Betulinic acid

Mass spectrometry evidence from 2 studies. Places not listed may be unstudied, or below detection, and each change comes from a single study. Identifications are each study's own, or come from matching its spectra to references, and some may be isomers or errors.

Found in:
  root (Paeonia lactiflora) [1 study]
  leaf (Tetracera poggei) [1 study]

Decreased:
  fourth vs first sampling (60 days later), monocropping, in roots of Paeonia lactiflora (white peony) plants: 2x (n=3)